# 1-Hexanol

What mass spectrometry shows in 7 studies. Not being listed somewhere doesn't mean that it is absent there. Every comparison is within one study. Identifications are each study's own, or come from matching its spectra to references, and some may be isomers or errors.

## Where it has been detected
  feces (Ailuropoda melanoleuca) | 1 study
  fruit (Cucumis melo) | 1 study
  feces (Homo sapiens) | 1 study
  bud (Lycium barbarum) | 1 study
  longissimus dorsi muscle (Oryctolagus cuniculus) | 1 study
  wine (Vitis vinifera with Saccharomyces cerevisiae with Torulaspora delbrueckii with Lachancea thermotolerans with Pichia kluyveri with Metschnikowia pulcherrima with Starmerella bacillaris with Kazachstania aerobia) | 1 study
  wine (Vitis vinifera with Saccharomyces cerevisiae) | 1 study